**Plasma lipids and acylcarnitines across the course of experimental autoimmune myocarditis in BALB/c mice with and without metformin**

Male BALB/c mice were immunized on days 0 and 7 with a peptide from cardiac alpha-myosin heavy chain in complete Freund's adjuvant, which induces autoimmune inflammation of the heart muscle. From the first immunization, mice were gavaged three times a week with water or with metformin, a biguanide antidiabetic that inhibits mitochondrial complex I and activates AMPK. Separate groups of mice had plasma taken on day 10 (water only), day 14 or day 21, and hydrophobic metabolites were profiled by positive-mode reverse-phase UPLC-MS/MS.

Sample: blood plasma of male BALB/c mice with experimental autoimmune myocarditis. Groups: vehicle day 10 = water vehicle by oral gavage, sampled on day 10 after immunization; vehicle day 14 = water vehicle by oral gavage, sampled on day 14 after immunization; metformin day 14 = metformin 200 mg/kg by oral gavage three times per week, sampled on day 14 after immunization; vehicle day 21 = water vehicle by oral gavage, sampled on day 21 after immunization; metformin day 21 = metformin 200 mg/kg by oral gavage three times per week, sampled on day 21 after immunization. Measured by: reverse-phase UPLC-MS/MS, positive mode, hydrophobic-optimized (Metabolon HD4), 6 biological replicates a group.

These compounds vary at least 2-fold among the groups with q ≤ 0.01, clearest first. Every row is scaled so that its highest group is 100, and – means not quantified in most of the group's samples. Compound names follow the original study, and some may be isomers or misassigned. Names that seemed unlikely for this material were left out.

| compound | vehicle day 10 | vehicle day 14 | metformin day 14 | vehicle day 21 | metformin day 21 |
| --- | --- | --- | --- | --- | --- |
| HexCer 18:1;O2/16:0 | 100 | 47 | 80 | 22 | 27 |
| Retinol | 29 | 71 | 66 | 100 | 94 |
| gamma-Tocopherol or beta-Tocopherol | 100 | 50 | 91 | 25 | 45 |
| LPC 20:0 | 27 | 35 | 32 | 100 | 74 |
| HexCer 18:1;O2/24:1 (tentative) | 100 | 58 | 83 | 37 | 43 |
| Cer 18:2;O2/22:0 (tentative) | 35 | 50 | 48 | 100 | 74 |
| SM 39:1;O2 (tentative) | 54 | 72 | 44 | 100 | 77 |
| CAR 16:0 | 43 | 51 | 42 | 100 | 65 |
| CAR 12:0 | 37 | 40 | 37 | 100 | 62 |
| CAR 14:1 (tentative) | 37 | 39 | 37 | 100 | 71 |
| CAR 14:0 | 38 | 43 | 39 | 100 | 61 |
| CAR 10:1 | 42 | 48 | 40 | 100 | 70 |
| CAR 18:2 (tentative) | 43 | 49 | 51 | 100 | 69 |
| CAR 18:3 (tentative) | 42 | 47 | 48 | 100 | 73 |
| CAR 20:4 (tentative) | 40 | 43 | 44 | 100 | 61 |
| Cer 18:1;O2/16:0 | 82 | 61 | 100 | 49 | 60 |
| PE 18:2_18:2 (tentative) | 100 | 84 | 92 | 43 | 58 |

Medium- and long-chain acylcarnitines such as CAR 12:0, CAR 14:0 and CAR 16:0 peak in water-treated mice on day 21 and are lower in metformin-treated mice at that time. Gamma- or beta-tocopherol and hexosylceramides peak on day 10 and fall by day 21. Tocopherols are dietary compounds, so this change may partly reflect food intake, and each time point comes from a different set of animals.